**Valine betaine**

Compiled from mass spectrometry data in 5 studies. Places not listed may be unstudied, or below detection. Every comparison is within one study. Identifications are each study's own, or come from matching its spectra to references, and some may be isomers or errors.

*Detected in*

seed (Amaranthus cruentus)	1 study
colon (Homo sapiens)	1 study
urine (Homo sapiens)	1 study
cecal content (Sus scrofa)	1 study
grain (Triticum aestivum)	1 study